Title: Metabolites detected in human urine from people with ATG7-related spinocerebellar ataxia and healthy controls

Morning urine from adults with ATG7-related spinocerebellar ataxia and from healthy controls was surveyed with untargeted liquid chromatography–mass spectrometry, using a HILIC column in negative ion mode. ATG7 is an enzyme essential for autophagy, the process by which cells break down and recycle their own components. The people with the disease lack detectable ATG7 protein, and the study asked whether this also disturbs kidney tubule function. The list combines compounds identified across all samples and gives no amounts.

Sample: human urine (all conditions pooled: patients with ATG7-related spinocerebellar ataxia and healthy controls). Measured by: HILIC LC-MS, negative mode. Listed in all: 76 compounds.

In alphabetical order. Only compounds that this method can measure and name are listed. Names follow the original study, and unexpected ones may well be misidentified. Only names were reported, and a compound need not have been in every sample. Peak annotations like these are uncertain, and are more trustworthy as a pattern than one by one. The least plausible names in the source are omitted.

1,5-Anhydroglucitol; 1-Methylguanine; 2,3-Dihydroxybenzoic acid; 2-Aminoisobutyric acid; 2-Furoic acid; 2-Furoylglycine; 2-Hydroxy-2-methylbutyric acid; 2-Hydroxybutyric acid; 2-Methylglutaric acid; 2-Oxoglutaric acid; 3-(2-Hydroxyphenyl)propanoic acid; 3-Hydroxy-3-methylglutaric acid; 3-Methyl-2-oxovaleric acid; 3-Methylhippuric acid; 4-Acetamidobutanoic acid; 4-Guanidinobutanoic acid; 4-Hydroxyphenylacetic acid; 4-Hydroxyphenylpyruvic acid; 4-Pyridoxic acid; 5-Hydroxyindoleacetic acid; 5-Methylcytosine; 6-Hydroxyhexanoic acid; Acetylglycine; Adenine.
Alanine; AMP; Arabitol; Ascorbic acid; cAMP; CAR 5:0-DC; Carnitine; Carnosine; Cholic acid; cis-Aconitic acid; Creatine; Cysteic acid; Cytidine 2',3'-cyclic phosphate; Deoxycytidine; Dihydroorotic acid; Galactitol; Glutamic acid; Glutamine; Glycerol 2-phosphate; Glycocholic acid; Guanidinosuccinic acid; Guanidoacetic acid; Hydroquinone; Hypoxanthine.
Indole-3-pyruvic acid; Indolelactic acid; Indoxyl sulfate; Kynurenic acid; Methyl galactoside; Methylmalonic acid; Mevalonic acid; N-Acetylarginine; N-Acetylasparagine; N-Acetylaspartic acid; N-Acetylglutamic acid; N-Acetyllysine; N-Acetylproline; Pantothenic acid; Paraxanthine; Phenylacetylglutamine; Pimelic acid; Pyridoxine; Pyroglutamic acid; Pyruvic acid; Quinaldic acid; Salicyluric acid; Sebacic acid; Shikimic acid.
Succinic acid; Sucrose; Theophylline; Threitol.

Many of the names come from diet and gut microbes rather than human metabolism. Caffeine breakdown products (paraxanthine, theophylline), the coffee-derived 2-furoylglycine, the salicylate conjugate salicyluric acid and the microbial metabolites indoxyl sulfate and phenylacetylglutamine are all present. Central metabolites appear alongside them, including the TCA cycle intermediates 2-oxoglutaric, cis-aconitic and succinic acid, and creatine, carnitine and several N-acetylated amino acids.